Title: Membrane phospholipids in Candida glabrata lacking ACAA1 compared with wild type after 3 h in DMEM

Stationary-phase Candida glabrata cells grown in YPD were washed and moved into DMEM at 37 °C for 3 h, a host-mimicking medium. Here a strain lacking ACAA1 is compared with the wild-type reference strain CBS138. ACAA1 encodes the peroxisomal 3-ketoacyl-CoA thiolase, which catalyses the final thiolytic step of each round of fatty acid β-oxidation. Lipids were measured by targeted LC-MS/MS in negative ion mode.

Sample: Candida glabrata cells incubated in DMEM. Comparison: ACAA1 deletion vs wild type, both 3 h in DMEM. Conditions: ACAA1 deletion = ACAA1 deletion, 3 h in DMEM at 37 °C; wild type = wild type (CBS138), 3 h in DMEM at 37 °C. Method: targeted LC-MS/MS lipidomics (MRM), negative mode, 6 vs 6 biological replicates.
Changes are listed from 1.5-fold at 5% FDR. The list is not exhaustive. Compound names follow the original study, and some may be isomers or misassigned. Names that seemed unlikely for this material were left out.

Of 33 compounds tested, none was higher and 8 lower in “ACAA1 deletion” than in “wild type”.

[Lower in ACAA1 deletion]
Name	Fold change
PS 18:0_18:1	2.3-fold
PS 18:1_18:1	2.2-fold
PS 16:0_16:1	1.9-fold
PS 16:0_18:1	1.8-fold
PI 18:0_18:1	1.7-fold
LPE 16:1	1.6-fold
PI 16:0_18:1	1.6-fold
LPE 18:1	1.6-fold

The lower species are mainly phosphatidylserines and phosphatidylinositols carrying 16- and 18-carbon saturated or monounsaturated chains, plus two lysophosphatidylethanolamines. All of these changes are small, at most about 2.3-fold. The deletion strain is a single constructed mutant, so clonal differences cannot be excluded.